Pyridoxal

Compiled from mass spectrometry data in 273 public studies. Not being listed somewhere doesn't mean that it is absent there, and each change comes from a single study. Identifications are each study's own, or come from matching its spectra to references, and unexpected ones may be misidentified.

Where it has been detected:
  feces (Mus musculus) [21 studies]
  feces (Homo sapiens) [18 studies]
  blood serum (Mus musculus) [18 studies]
  liver (Mus musculus) [13 studies]
  blood plasma (Mus musculus) [7 studies]
  blood plasma (Homo sapiens) [6 studies]
  cecal contents (Mus musculus) [6 studies]
  blood serum (Rattus norvegicus) [6 studies]
  rumen fluid (Bos taurus) [5 studies]
  blood serum (Homo sapiens) [5 studies]
  colon contents (Mus musculus) [5 studies]
  urine (Homo sapiens) [4 studies]
  heart (Mus musculus) [4 studies]
  leaf (Arabidopsis thaliana) [3 studies]
  milk (Bos taurus) [3 studies]
  brain (Mus musculus) [3 studies]
  blood serum (Sus scrofa) [3 studies]
  leaf (Arabidopsis thaliana with Pseudomonas syringae) [2 studies]
  head (Drosophila melanogaster) [2 studies]
  cecal contents (Gallus gallus) [2 studies]
  HEK293 cells (Homo sapiens) [2 studies]
  breast milk (Homo sapiens) [2 studies]
  cultured cells (Komagataella phaffii) [2 studies]
  tumor-associated macrophages (Mus musculus) [2 studies]
  gastrocnemius muscle (Mus musculus) [2 studies]
  intestinal contents (Mus musculus) [2 studies]
  grain (Oryza sativa) [2 studies]
  longissimus dorsi muscle (Ovis aries) [2 studies]
  blood plasma (Rattus norvegicus) [2 studies]
  cecal contents (Rattus norvegicus) [2 studies]
  feces (Rattus norvegicus) [2 studies]
  bloodstream form (Trypanosoma brucei) [2 studies]
  salivary gland (Aedes aegypti) [1 study]
  leaf (Amaranthus caudatus) [1 study]
  seed (Amaranthus caudatus) [1 study]
  leaf (Amaranthus cruentus) [1 study]
  seed (Amaranthus cruentus) [1 study]
  leaf (Amaranthus hypochondriacus) [1 study]
  seed (Amaranthus hypochondriacus) [1 study]
  jejunal contents (Anas platyrhynchos) [1 study]
  leaf (Arabidopsis thaliana with Botrytis cinerea) [1 study]
  fruiting body (Auricularia heimuer) [1 study]
  leaf (Avena sativa) [1 study]
  taproot (Beta vulgaris) [1 study]
  brain (Bombus terrestris) [1 study]
  hemolymph (Bombus terrestris) [1 study]
  rumen fluid (Bos grunniens) [1 study]
  milk (Bos grunniens) [1 study]
  liver (Bos taurus) [1 study]
  feces (Bos taurus) [1 study]
  jejunal contents (Bos taurus) [1 study]
  rectal contents (Bos taurus) [1 study]
  blood serum (Bos taurus) [1 study]
  milk (Bubalus bubalis) [1 study]
  leaf (Camellia sinensis) [1 study]
  milk (Camelus bactrianus) [1 study]
  cerebrospinal fluid (Canis lupus familiaris) [1 study]
  rumen fluid (Capra hircus) [1 study]
  rectal contents (Capra hircus) [1 study]
  milk (Capra hircus) [1 study]
  feces (Capra hircus) [1 study]
  ovary (Capra hircus) [1 study]
  shoot apical meristem (Carica papaya) [1 study]
  seed (Chenopodium album) [1 study]
  seed (Chenopodium formosanum) [1 study]
  seed (Chenopodium quinoa) [1 study]
  pistil (Clematis) [1 study]
  root (Cucurbita pepo) [1 study]
  intestinal contents (Cyprinus carpio) [1 study]
  larva (Danio rerio) [1 study]
  tuber (Dioscorea polystachya) [1 study]
  synthetic cloud water microcosm (Dioszegia hungarica with Pseudomonas syringae with Pseudomonas graminis with Rhodococcus qingshengii) [1 study]
  whole body (Drosophila melanogaster) [1 study]
  hemolymph (Drosophila melanogaster) [1 study]
  liver (Eleutheronema tetradactylum) [1 study]
  milk (Equus asinus) [1 study]
  milk (Equus caballus) [1 study]
  feces (Felis catus) [1 study]
  leaf (Ginkgo biloba) [1 study]
  leaf (Glycine max) [1 study]
  root (Glycine max) [1 study]
  seed (Glycine max) [1 study]
  stem (Glycine max) [1 study]
  T47D cells (Homo sapiens) [1 study]
  HAP1 cells (Homo sapiens) [1 study]
  NCI-H28 cells (Homo sapiens) [1 study]
  H1792 cells (Homo sapiens) [1 study]
  colostrum (Homo sapiens) [1 study]
  HK-2 cells (Homo sapiens) [1 study]
  U2OS cells (Homo sapiens) [1 study]
  AGS cells (Homo sapiens) [1 study]
  saliva (Homo sapiens) [1 study]
  adipose tissue (Homo sapiens) [1 study]
  skin fibroblasts (Homo sapiens) [1 study]
  A549 cells (Homo sapiens) [1 study]
  A549 cells (Homo sapiens with Alphainfluenzavirus influenzae) [1 study]
  glioma cells (Homo sapiens) [1 study]
  pluripotent stem cells (Homo sapiens) [1 study]
  definitive endoderm (Homo sapiens) [1 study]
  kidney (Homo sapiens) [1 study]
  corneal epithelial cells (Homo sapiens) [1 study]
  corneal epithelial cells (Homo sapiens with Panax notoginseng) [1 study]
  A2780/DDP cells (Homo sapiens) [1 study]
  bronchial epithelial lining fluid (Homo sapiens) [1 study]
  sputum (Homo sapiens) [1 study]
  Ramos cells (Homo sapiens) [1 study]
  PC-3M cells (Homo sapiens) [1 study]
  HEK293T cells (Homo sapiens) [1 study]
  leukocytes (Homo sapiens) [1 study]
  oropharynx (Homo sapiens) [1 study]
  MCF-7 cells (Homo sapiens) [1 study]
  MDA-MB-231 cells (Homo sapiens) [1 study]
  NCI-H295R cells (Homo sapiens) [1 study]
  milk (Homo sapiens) [1 study]
  glioblastoma xenograft (Homo sapiens with Mus musculus) [1 study]
  H9 embryonic stem cells (Homo sapiens) [1 study]
  regulatory T cells (Homo sapiens) [1 study]
  colorectum (Homo sapiens) [1 study]
  THP-1 cells (Homo sapiens) [1 study]
  pancreas (Homo sapiens) [1 study]
  Panc 10.05 cells (Homo sapiens) [1 study]
  ISE6 cells (Ixodes scapularis) [1 study]
  ISE6 cells (Ixodes scapularis with Anaplasma phagocytophilum) [1 study]
  ISE6 cells (Ixodes scapularis with Borrelia burgdorferi) [1 study]
  ISE6 cells (Ixodes scapularis with Rickettsia buchneri) [1 study]
  cultured cells (Klebsiella pneumoniae) [1 study]
  aerial parts (Limoniastrum monopetalum) [1 study]
  bud (Lycium barbarum) [1 study]
  forewing (Lycorma delicatula) [1 study]
  seed (Medicago truncatula) [1 study]
  duodenal contents (Mus musculus) [1 study]
  jejunal contents (Mus musculus) [1 study]
  ileal contents (Mus musculus) [1 study]
  MPC-5 cells (Mus musculus) [1 study]
  heart left ventricle (Mus musculus) [1 study]
  hippocampus (Mus musculus) [1 study]
  RAW264.7 cells (Mus musculus) [1 study]
  hepatocellular carcinoma (Mus musculus) [1 study]
  BV-2 cells (Mus musculus) [1 study]
  colon (Mus musculus) [1 study]
  MSIE cells (Mus musculus) [1 study]
  feces (Mus musculus with Saccharomyces boulardii) [1 study]
  liver tumor (Mus musculus) [1 study]
  CD4+ T cells (Mus musculus) [1 study]
  lung (Mus musculus) [1 study]
  intestinal contents (Mus musculus with Escherichia coli) [1 study]
  epididymal white adipose tissue (Mus musculus) [1 study]
  visceral white adipose tissue (Mus musculus) [1 study]
  embryonic stem cells (Mus musculus) [1 study]
  prostate (Mus musculus) [1 study]
  placenta (Mus musculus) [1 study]
  fetal serum (Mus musculus) [1 study]
  cerebral cortex (Mus musculus) [1 study]
  embryonic fibroblasts (Mus musculus) [1 study]
  peritoneal macrophages (Mus musculus) [1 study]
  bone marrow-derived macrophages (Mus musculus) [1 study]
  striatum (Mus musculus) [1 study]
  quadriceps muscle (Mus musculus) [1 study]
  leaf (Nicotiana tabacum) [1 study]
  cultured cells (Nostoc sp.) [1 study]
  liver (Oncorhynchus mykiss) [1 study]
  rumen contents (Ovis aries) [1 study]
  milk (Ovis aries) [1 study]
  rhizome (Paris polyphylla) [1 study]
  fruit (Piper sarmentosum) [1 study]
  root (Piper sarmentosum) [1 study]
  fruiting body (Pleurotus geesteranus) [1 study]
  colon (Rattus norvegicus) [1 study]
  kidney (Rattus norvegicus) [1 study]
  urine (Rattus norvegicus) [1 study]
  cultured cells (Saccharomyces cerevisiae) [1 study]
  cultured cells (Salmonella enterica) [1 study]
  intestine (Seriola dumerili) [1 study]
  intestinal contents (Siniperca chuatsi) [1 study]
  leaf (Solanum tuberosum) [1 study]
  shoot (Solanum tuberosum) [1 study]
  cultured cells (Staphylococcus aureus) [1 study]
  cultured cells (Streptococcus pneumoniae) [1 study]
  cultured cells (Streptomyces ambofaciens) [1 study]
  cultured cells (Streptomyces clavuligerus) [1 study]
  cultured cells (Streptomyces coelicolor) [1 study]
  cultured cells (Streptomyces virginiae) [1 study]
  blood plasma (Sus scrofa) [1 study]
  feces (Sus scrofa) [1 study]
  cervix (Sus scrofa) [1 study]
  heart (Sus scrofa) [1 study]
  milk (Sus scrofa) [1 study]
  larva (Thitarodes xiaojinensis with Ophiocordyceps sinensis) [1 study]
  feces (Trachemys scripta elegans) [1 study]
  anther (Triticum aestivum with Fusarium graminearum) [1 study]
  leaf (Vitis vinifera) [1 study]
  cultured cells (Yarrowia lipolytica) [1 study]
  pasture forage (microbial community) [1 study]
  agricultural soil (microbial community) [1 study]
  supragingival dental plaque (microbial community with Homo sapiens) [1 study]
  hindgut (microbial community with Bombus terrestris) [1 study]

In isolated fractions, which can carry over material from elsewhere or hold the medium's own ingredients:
  cultured cells, culture medium (Acinetobacter lwoffii) [1 study]
  cell suspension culture, soluble fraction (Arabidopsis thaliana) [1 study]
  cultured cells, culture medium (Enterococcus faecium) [1 study]
  PANC-1 cells, culture medium (Homo sapiens) [1 study]
  Ect1/E6E7 cells, culture medium (Homo sapiens) [1 study]
  Ect1/E6E7 cells, culture medium (Homo sapiens with Acinetobacter lwoffii) [1 study]
  glioblastoma stem cells, culture medium (Homo sapiens) [1 study]
  glioblastoma stem cells, culture medium (Homo sapiens with Rattus norvegicus) [1 study]
  adipocytes, culture medium (Homo sapiens) [1 study]
  skin-derived precursor-derived hepatic cells, culture medium (Homo sapiens) [1 study]
  HepaRG cells, culture medium (Homo sapiens) [1 study]
  cultured cells, culture medium (Lacticaseibacillus rhamnosus) [1 study]
  root, root exudates (Musa acuminata) [1 study]
  brain organoids, culture medium (Rattus norvegicus) [1 study]
  hepatocytes, culture medium (Rattus norvegicus) [1 study]
  cultured cells, culture medium (Rhizopus microsporus) [1 study]
  cultured cells, culture medium (microbial community) [1 study]

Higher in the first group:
  spontaneously hypertensive rats vs Wistar-Kyoto rats, in blood plasma of 40-week-old rats: 1.6× (n=6)
  diabetic kidney disease vs controls, in fasting blood serum from adults: 2.2× (n=8)
  spxB mutant vs wild type, in Streptococcus pneumoniae D39 cells grown in chemically defined medium: 2.2× (n=6)
  spxB lctO double mutant vs wild type, in Streptococcus pneumoniae D39 cells grown in chemically defined medium: 1.7× (n=6)
  12 months vs 6 months, vaginally delivered non-allergic infants, in feces of human infants at risk of allergy: 1.7× (n=39)
  preventive D-lactate-free probiotic vs none, both with DSS colitis, in feces of adult C57BL/6J mice: 3× (n=10)
  therapeutic D-lactate-free probiotic vs none, both with DSS colitis, in feces of adult C57BL/6J mice: 2.9× (n=10)
  cultivar Hopi Red Dye vs Golden Giant, in leaves of 2-month-old greenhouse-grown Amaranthus cruentus plants: 1.5× (n=3)
  Btg2 knockout vs wild type, both after hepatic ischemia-reperfusion, in liver of mice after hepatic ischemia-reperfusion: 1.7× (n=5)
  carbon tetrachloride-induced acute liver injury vs olive oil control, in liver of male C57BL/6J mice: 2.2× (n=7)

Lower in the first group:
  manganese stress vs untreated, in Streptococcus pneumoniae D39 cells grown in chemically defined medium: 1.6× (n=6)
  zinc stress vs untreated, in Streptococcus pneumoniae D39 cells grown in chemically defined medium: 2.2× (n=6)
  definitive endoderm vs pluripotent stem cells, wild type, in definitive endoderm cells differentiated from human pluripotent stem cells vs human pluripotent stem cells: 1.7× (n=8)
  70 vs 30 days after pollination, in embryos of developing Juglans mandshurica fruit: 1.8× (n=3)
  90 vs 30 days after pollination, in embryos of developing Juglans mandshurica fruit: 1.8× (n=3)
  non-absorbable antibiotics vs saline, both after total lung irradiation, in feces of mice: 1.5× (n=6)
  Saccharomyces boulardii vs none, both with acute pancreatitis, in feces of C57BL/6 mice with cerulein-induced acute pancreatitis: 2× (n=5)
  podophyllotoxin vs control, in colonic feces of Sprague-Dawley rats: 6.7× (n=7)
  DSS-induced colitis vs untreated control, in feces of adult C57BL/6J mice: 2.3× (n=8)
  high-fat diet vs control diet, in feces of mice: 2.8× (n=3)
  antibiotic cocktail (3 days) vs untreated, in faeces of 8-week-old male C57BL/6 mice: 1.7× (n=38)
  antibiotic treatment vs untreated, in feces of female C57BL/6J mice: 8.3× (n=8)
  high sugar diet (7 days) vs control diet, both refed with glucose, in heads of adult male Drosophila melanogaster (w1118CS): 2.6× (n=5)
  esca scorched vs chlorotic leaves, in leaves of field-grown Vitis vinifera 'Malvasia Fina' vines: 1.7× (n=6)
  120 vs 90 days after planting, in tubers of 'Tiegun' yam (Dioscorea polystachya): 8.7× (n=6)
  150 vs 90 days after planting, in tubers of 'Tiegun' yam (Dioscorea polystachya): 8× (n=6)
  180 vs 90 days after planting, in tubers of 'Tiegun' yam (Dioscorea polystachya): 9.1× (n=6)
  high sugar diet (7 days) vs control diet, both refed with glucose, in bodies (thorax and abdomen) of adult male Drosophila melanogaster (w1118CS): 1.9× (n=5)

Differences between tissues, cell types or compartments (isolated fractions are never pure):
  colonic vs duodenal contents, control mice, in Mus musculus: 2.8× higher (n=6)